## Metabolites of Paris fargesii rhizome (positive ion mode)

Paris fargesii is a medicinal herb whose rhizome stores polyphyllins, which are steroidal saponins built on diosgenin or pennogenin. Rhizomes from 7-year-old plants were freeze-dried, extracted in aqueous methanol and profiled by targeted LC-MS/MS in positive ion mode. This mode mainly captures amino acids, nucleotides, lysophospholipids and glycosides.

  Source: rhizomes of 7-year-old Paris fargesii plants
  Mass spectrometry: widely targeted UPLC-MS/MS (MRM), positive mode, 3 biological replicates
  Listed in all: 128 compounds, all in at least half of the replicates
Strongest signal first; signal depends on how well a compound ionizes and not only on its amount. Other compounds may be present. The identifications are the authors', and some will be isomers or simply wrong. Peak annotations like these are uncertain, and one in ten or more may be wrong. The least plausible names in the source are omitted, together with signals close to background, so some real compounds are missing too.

| rank | compound |
| --- | --- |
| 1 | Arginine |
| 2 | Glutamine |
| 3 | Lysine |
| 4 | Asparagine |
| 5 | LPC 18:2 |
| 6 | Glycerophosphocholine |
| 7 | Proline (tentative) |
| 8 | LPE 18:2 |
| 9 | Leucine (tentative) |
| 10 | Valine |
| 11 | Pyroglutamic acid |
| 12 | LPC 16:0 |
| 13 | Nicotinic acid |
| 14 | Tryptophan (tentative) |
| 15 | Nicotianamine |
| 16 | Lys-Tyr |
| 17 | Pennogenin 3-O-glucoside (tentative) |
| 18 | LPC 18:3 |
| 19 | Tyrosine (tentative) |
| 20 | AMP |
| 21 | Threonine (tentative) |
| 22 | Ornithine |
| 23 | S-Adenosylmethionine |
| 24 | Histidine |
| 25 | Lys-Gly |
| 26 | Prosapogenin A (tentative) |
| 27 | Gln-Gly |
| 28 | Glutamic acid |
| 29 | Citrulline |
| 30 | Chonglouoside SL-11 |
| 31 | LPE 16:0 |
| 32 | Chonglouoside SL-12 |
| 33 | Chonglouoside SL-1 (tentative) |
| 34 | Spirost-5-en-3-ol 3-O-glucosyl(1->4)-[rhamnosyl(1->2)]galactoside (tentative) |
| 35 | 1-Aminocyclopropanecarboxylic acid (tentative) |
| 36 | Guanosine |
| 37 | Adenosine |
| 38 | Spirost-5-ene-3,27-diol 3-O-rhamnosyl(1->2)[glucosyl(1->4)]glucoside (tentative) |
| 39 | Val-Tyr |
| 40 | Asp-Lys (tentative) |
| 41 | trans-Aconitic acid |
| 42 | Arg-Tyr |
| 43 | Lys-Asp (tentative) |
| 44 | Cys-Gly |
| 45 | Glu-Arg |
| 46 | dAMP |
| 47 | Nicotinamide |
| 48 | Guanine |
| 49 | LPE 18:3 |
| 50 | LPE 18:1 (tentative) |
| 51 | Methionine sulfoxide |
| 52 | Parisvietnaside A |
| 53 | CMP |
| 54 | Phytosphingosine |
| 55 | Pro-Asn |
| 56 | Agmatine |
| 57 | Lys-Ala |
| 58 | GMP |
| 59 | Polyphylloside E |
| 60 | MG 18:3 |
| 61 | IMP |
| 62 | Gly-Pro |
| 63 | LPC 18:0 |
| 64 | Asp-Glu |
| 65 | LPE 16:1 (tentative) |
| 66 | Pro-Asp |
| 67 | gamma-Glu-Glu |
| 68 | Asn-Arg |
| 69 | NMN |
| 70 | Polyphyllin H (tentative) |
| 71 | Cycloartenol |
| 72 | Parisyunnanoside B |
| 73 | Lys-Phe |
| 74 | Polyphyllin C (tentative) |
| 75 | gamma-Glu-Val |
| 76 | Asp-Phe |
| 77 | Arg-Gly |
| 78 | His-Tyr |
| 79 | Thr-Thr |
| 80 | Leu-Asp |
| 81 | Hypoxanthine |
| 82 | Gly-Phe (tentative) |
| 83 | Gln-Ile |
| 84 | Glycine |
| 85 | Met-Thr |
| 86 | Biotin |
| 87 | Putrescine |
| 88 | gamma-Glu-Tyr |
| 89 | Pyridoxine |
| 90 | Ala-Met |
| 91 | S-Adenosylhomocysteine |
| 92 | Spermine |
| 93 | Parisverticoside C |
| 94 | Cytidine |
| 95 | MG 18:1 |
| 96 | Ala-His |
| 97 | Polyphyllin F |
| 98 | Deoxycytidine |
| 99 | Tyr-His |
| 100 | Ile-Asp |
| 101 | Tyr-Ala |
| 102 | Spermidine |
| 103 | gamma-Glu-Met |
| 104 | MG 18:3 (tentative) |
| 105 | Ser-Lys |
| 106 | Asn-Ile |
| 107 | Phe-Ser |
| 108 | CDP-choline |
| 109 | Ser-Glu |
| 110 | Cadaverine |
| 111 | Rutin (tentative) |
| 112 | Cystathionine |
| 113 | Riboflavin |
| 114 | Phe-His |
| 115 | Gly-Trp |
| 116 | Ser-Trp |
| 117 | Lys-Thr |
| 118 | Cystine |
| 119 | Gly-Tyr (tentative) |
| 120 | Ile-Asn |
| 121 | Phe-Ala |
| 122 | Tyr-Gly (tentative) |
| 123 | LPC 14:0 |
| 124 | Epicatechin |
| 125 | Gly-Glu |
| 126 | Ile-His |
| 127 | Lys-Asn |
| 128 | Pennogenin 3-O-rhamnosyl(1-4)glucoside |

Arginine and glutamine lead the list, fitting their roles in nitrogen storage and transport in perennial storage organs. They are followed by other amino acids and by lysophospholipids such as LPC 18:2 and LPE 18:2. Pennogenin-type glycosides and chonglouosides are present at lower relative signal.